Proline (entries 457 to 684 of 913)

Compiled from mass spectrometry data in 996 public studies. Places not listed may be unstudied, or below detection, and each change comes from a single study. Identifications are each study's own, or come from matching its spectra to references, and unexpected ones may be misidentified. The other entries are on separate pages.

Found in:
• prostate (Mus musculus) [1 study]
• fetal serum (Mus musculus) [1 study]
• Th1 cells (Mus musculus) [1 study]
• urine (Mus musculus) [1 study]
• entorhinal cortex (Mus musculus) [1 study]
• primary visual cortex (Mus musculus) [1 study]
• induced renal tubular epithelial cells (Mus musculus) [1 study]
• mIMCD-3 cells (Mus musculus) [1 study]
• uterus (Mus musculus) [1 study]
• peritoneal macrophages (Mus musculus) [1 study]
• hematopoietic stem cells (Mus musculus) [1 study]
• renal cortex (Mus musculus) [1 study]
• renal medulla (Mus musculus) [1 study]
• macrophages (Mus musculus) [1 study]
• striatum (Mus musculus) [1 study]
• spleen (Mus musculus) [1 study]
• spleen (Mus musculus with Vibrio parahaemolyticus) [1 study]
• articular cartilage (Mus musculus) [1 study]
• bone marrow stromal cells (Mus musculus) [1 study]
• Hoxb8-ER immortalized myeloid progenitors (Mus musculus) [1 study]
• cultured cells (Mycobacterium tuberculosis) [1 study]
• cultured cells (Mycolicibacterium smegmatis) [1 study]
• venom (Naja kaouthia) [1 study]
• leaf (Nicotiana benthamiana) [1 study]
• leaf (Nicotiana tabacum with Bacillus velezensis) [1 study]
• leaf (Nicotiana tabacum with Enterobacter hormaechei) [1 study]
• cultured cells (Nostoc sp.) [1 study]
• venom (Ophiophagus hannah) [1 study]
• head kidney monocytes/macrophages (Oreochromis niloticus) [1 study]
• aortic valve (Oryctolagus cuniculus) [1 study]
• blood plasma (Oryctolagus cuniculus) [1 study]
• longissimus dorsi muscle (Oryctolagus cuniculus) [1 study]
• abdominal aorta (Oryctolagus cuniculus) [1 study]
• seed (Oryza sativa) [1 study]
• colonic contents (Ovis aries) [1 study]
• feces (Ovis aries) [1 study]
• rumen contents (Ovis aries) [1 study]
• milk (Ovis aries) [1 study]
• venom (Ovophis okinavensis) [1 study]
• root (Paeonia lactiflora) [1 study]
• fruit (Panax ginseng) [1 study]
• feces (Panthera tigris altaica) [1 study]
• gill (Penaeus vannamei) [1 study]
• hepatopancreas (Penaeus vannamei) [1 study]
• mycelium (Pholiota adiposa) [1 study]
• mycelium (Phytophthora nicotianae) [1 study]
• leaf (Pisum sativum) [1 study]
• hemolymph (Plagiodera versicolora) [1 study]
• leaf (Populus deltoides) [1 study]
• phloem (Populus deltoides) [1 study]
• phloem (Populus tremula) [1 study]
• cambium (Populus tremula) [1 study]
• expanding xylem (Populus tremula) [1 study]
• mature xylem (Populus tremula) [1 study]
• root (Populus tremula × Populus tremuloides) [1 study]
• venom (Protobothrops elegans) [1 study]
• venom (Protobothrops flavoviridis) [1 study]
• cultured cells (Prymnesium polylepis) [1 study]
• cultured cells (Pseudo-nitzschia multistriata) [1 study]
• cultured cells (Pseudomonas protegens) [1 study]
• cultured cells (Pseudomonas putida) [1 study]
• cultured cells (Pseudomonas umsongensis) [1 study]
• brain (Rattus norvegicus) [1 study]
• colon (Rattus norvegicus) [1 study]
• trigeminal nucleus caudalis (Rattus norvegicus) [1 study]
• urine (Rattus norvegicus) [1 study]
• left ventricle (Rattus norvegicus) [1 study]
• INS-1 cells (Rattus norvegicus) [1 study]
• hippocampus (Rattus norvegicus) [1 study]
• CTX TNA2 cells (Rattus norvegicus) [1 study]
• NRK-49F cells (Rattus norvegicus) [1 study]
• striatum (Rattus norvegicus) [1 study]
• lung (Rattus norvegicus) [1 study]
• cultured cells (Ruegeria pomeroyi) [1 study]
• bark (Salix integra) [1 study]
• bark (Salix miyabeana) [1 study]
• bark (Salix × jiangsuensis) [1 study]
• gill (Scapharca subcrenata) [1 study]
• intestine (Seriola dumerili) [1 study]
• liver (Silurus meridionalis) [1 study]
• intestinal contents (Siniperca chuatsi) [1 study]
• cultured cells (Skeletonema marinoi) [1 study]
• leaf (Solanum habrochaites) [1 study]
• glandular trichome (Solanum habrochaites) [1 study]
• root tip (Solanum lycopersicum) [1 study]
• fruit (Solanum lycopersicum) [1 study]
• ovary (Solanum lycopersicum) [1 study]
• glandular trichome (Solanum lycopersicum) [1 study]
• cultured cells (Streptococcus pyogenes) [1 study]
• cultured cells (Streptomyces ambofaciens) [1 study]
• cultured cells (Streptomyces clavuligerus) [1 study]
• embryo (Strongylocentrotus purpuratus) [1 study]
• cecal content (Sus scrofa) [1 study]
• endometrium (Sus scrofa) [1 study]
• jejunum (Sus scrofa) [1 study]
• liver (Sus scrofa) [1 study]
• sausage (Sus scrofa) [1 study]
• longissimus dorsi muscle (Sus scrofa) [1 study]
• ileum (Sus scrofa) [1 study]
• cultured cells (Synechococcus sp.) [1 study]
• feces (Taeniopygia guttata) [1 study]
• pupa (Telenomus remus) [1 study]
• cultured cells (Thalassiosira sp.) [1 study]
• larva (Thitarodes xiaojinensis with Ophiocordyceps sinensis) [1 study]
• fruiting body (Tremella fuciformis) [1 study]
• spike (Triticum aestivum) [1 study]
• grain flour (Triticum aestivum) [1 study]
• anther (Triticum aestivum with Fusarium graminearum) [1 study]
• grain (Triticum aestivum) [1 study]
• leaf (Triticum aestivum with Zymoseptoria tritici) [1 study]
• grain (Triticum turgidum) [1 study]
• mycelium (Verticillium dahliae) [1 study]
• cultured cells (Vibrio parahaemolyticus) [1 study]
• flower (Vitex negundo) [1 study]
• stem (Vitex negundo) [1 study]
• leaf (Vitex negundo) [1 study]
• berry (Vitis vinifera) [1 study]
• cane (Vitis vinifera) [1 study]
• leaf (Withania somnifera) [1 study]
• seed (Zea mays) [1 study]
• rhizosphere soil (microbial community with Toona sinensis) [1 study]
• rhizosphere soil (microbial community with Vernicia fordii) [1 study]
• rhizosphere soil (microbial community with Cornus wilsoniana) [1 study]
• salt marsh sediment (microbial community) [1 study]
• soil (microbial community) [1 study]
• grassland soil (microbial community) [1 study]
• pasture forage (microbial community) [1 study]
• rhizosphere soil (microbial community with Nicotiana tabacum with Glycine max) [1 study]
• compost (microbial community) [1 study]
• soil (microbial community with Glycine max) [1 study]
• hindgut (microbial community with Apis mellifera) [1 study]
• facial skin (microbial community with Mus musculus) [1 study]
• rhizosphere soil (microbial community with Solanum lycopersicum) [1 study]
• rhizosphere soil (microbial community with Solanum lycopersicum with Ralstonia solanacearum) [1 study]
• rhizosphere soil (microbial community with Carthamus tinctorius) [1 study]
• compost (microbial community with Agaricus bisporus) [1 study]
• fermented soybean (microbial community with Glycine max) [1 study]
• fermented vegetable (microbial community with Brassica napus with Allium chrysanthum) [1 study]
• supragingival dental plaque (microbial community with Homo sapiens) [1 study]
• stinky tofu brine (microbial community with Glycine max) [1 study]
• coastal seawater (microbial community) [1 study]
• hindgut (microbial community with Bombus terrestris) [1 study]
• rhizosphere soil (microbial community with Glycine max) [1 study]

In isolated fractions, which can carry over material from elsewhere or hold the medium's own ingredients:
• cultured cells, culture medium (Enterococcus faecalis) [2 studies]
• cultured cells, culture medium (Enterococcus faecium) [2 studies]
• cultured cells, culture medium (Acinetobacter lwoffii) [1 study]
• cultured cells, culture medium (Akkermansia muciniphila) [1 study]
• cell suspension culture, soluble fraction (Arabidopsis thaliana) [1 study]
• seedling, exudate (Arabidopsis thaliana) [1 study]
• leaf surface, surface wash (Arabidopsis thaliana) [1 study]
• cultured cells, culture medium (Aspergillus fumigatus) [1 study]
• root apoplastic fluid, culture medium (Brassica rapa with Pseudomonas sp.) [1 study]
• root exudates (Brassica rapa) [1 study]
• duodenum, mucus (Camelus bactrianus) [1 study]
• jejunum, mucus (Camelus bactrianus) [1 study]
• ileum, mucus (Camelus bactrianus) [1 study]
• flower, culture medium (Dendrobium officinale) [1 study]
• cultured cells, cell extract (Escherichia coli) [1 study]
• culture medium (Escherichia coli) [1 study]
• cell lysate, cell extract (Escherichia coli) [1 study]
• cultured cells, culture medium (Escherichia coli) [1 study]
• seawater, dissolved metabolites (Gorgonia ventalina) [1 study]
• PANC-1 cells, culture medium (Homo sapiens) [1 study]
• Ect1/E6E7 cells, culture medium (Homo sapiens) [1 study]
• Ect1/E6E7 cells, culture medium (Homo sapiens with Acinetobacter lwoffii) [1 study]
• blastocyst, culture medium (Homo sapiens) [1 study]
• glioblastoma stem cells, culture medium (Homo sapiens) [1 study]
• glioblastoma stem cells, culture medium (Homo sapiens with Rattus norvegicus) [1 study]
• adipocytes, culture medium (Homo sapiens) [1 study]
• gastric cancer organoids, culture medium (Homo sapiens) [1 study]
• Caco-2 cells, culture medium (Homo sapiens) [1 study]
• HepG2 cells, culture medium (Homo sapiens) [1 study]
• HCE-T cells, culture medium (Homo sapiens) [1 study]
• red blood cells, erythrocytes (Homo sapiens) [1 study]
• HepaRG cells, culture medium (Homo sapiens) [1 study]
• hepatocytes, culture medium (Homo sapiens) [1 study]
• leaf, apoplast (Hordeum vulgare) [1 study]
• leaf, apoplast (Hordeum vulgare with Xanthomonas translucens) [1 study]
• cultured cells, culture medium (Lacticaseibacillus rhamnosus) [1 study]
• cultured cells, culture medium (Lactiplantibacillus plantarum) [1 study]
• leaf surface, surface exudates (Lactuca sativa with Escherichia coli) [1 study]
• cultured cells, culture medium (Limosilactobacillus fermentum) [1 study]
• bone marrow, blood plasma (Macaca mulatta with Plasmodium knowlesi) [1 study]
• cultured cells, culture medium (Marinobacter adhaerens) [1 study]
• root exudate, culture medium (Medicago sativa) [1 study]
• cultured cells, culture medium (Morganella morganii) [1 study]
• proximal colon, mucus (Mus musculus) [1 study]
• mid colon, mucus (Mus musculus) [1 study]
• distal colon, mucus (Mus musculus) [1 study]
• bone marrow-derived macrophages, culture medium (Mus musculus) [1 study]
• MSIE cells, culture medium (Mus musculus) [1 study]
• mammary epithelial organoids, culture medium (Mus musculus) [1 study]
• mammary gland, culture medium (Mus musculus) [1 study]
• adipocytes differentiated from stromal vascular cells, culture medium (Mus musculus) [1 study]
• seawater, dissolved metabolites (Plexaura homomalla) [1 study]
• seawater, dissolved metabolites (Porites astreoides) [1 study]
• cultured cells, culture medium (Proteus mirabilis) [1 study]
• cultured cells, culture medium (Providencia stuartii) [1 study]
• root, root exudate (Prunus persica) [1 study]
• seawater, dissolved metabolites (Pseudodiploria strigosa) [1 study]
• seawater, dissolved metabolites (Ramicrusta textilis) [1 study]
• brain organoids, culture medium (Rattus norvegicus) [1 study]
• hepatocytes, culture medium (Rattus norvegicus) [1 study]
• cultured cells, culture medium (Rhizopus microsporus) [1 study]
• cultured cells, culture medium (Saccharomyces cerevisiae) [1 study]
• seawater, dissolved metabolites (Siderastrea siderea) [1 study]
• cultured cells, culture medium (Sphingomonas montis) [1 study]
• cultured cells, culture medium (Staphylococcus aureus) [1 study]
• cultured cells, culture medium (Streptomyces sp. HU2014) [1 study]
• cultured cells, culture medium (Thalassiosira pseudonana) [1 study]
• cultured cells, culture medium (Thalassiosira pseudonana with Ruegeria pomeroyi) [1 study]
• cultured cells, culture medium (Thalassiosira pseudonana with Stenotrophomonas sp. SKA14) [1 study]
• cultured cells, culture medium (Thalassiosira pseudonana with Polaribacter dokdonensis) [1 study]
• cultured cells, culture medium (Trypanosoma congolense) [1 study]
• culture medium (Trypanosoma congolense) [1 study]
• root exudates (Zostera marina) [1 study]
• seawater, dissolved fraction (microbial community) [1 study]
• cultured cells, culture medium (microbial community) [1 study]
• synthetic bacterial community culture, culture medium (microbial community) [1 study]
• sponge-associated seawater, dissolved organic matter (microbial community with Niphates digitalis) [1 study]
• seawater, dissolved metabolites (microbial community) [1 study]
• biological soil crust, soil water (microbial community) [1 study]
• coral reef seawater, dissolved organic matter (microbial community) [1 study]

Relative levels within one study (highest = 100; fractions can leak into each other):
• Vitex negundo: flower 100, leaf 10, stem 9

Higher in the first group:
• MLL-AF9 leukemia cells sorted from bone marrow of engrafted C57BL/6J mice; 5+3 chemotherapy (cytarabine plus doxorubicin) vs vehicle: 2.3-fold (n=5)
• EDTA blood plasma of adults; transplant recipients without GvHD (day 90) vs healthy sibling donors: 2.1-fold (n=31)
• EDTA blood plasma of adults; transplant recipients at acute GvHD onset vs healthy sibling donors: 2-fold (n=12)
• myotubes differentiated in culture from mouse C2C12 myoblasts; 200 µM resveratrol (4 h) vs untreated: 1.8-fold (n=3)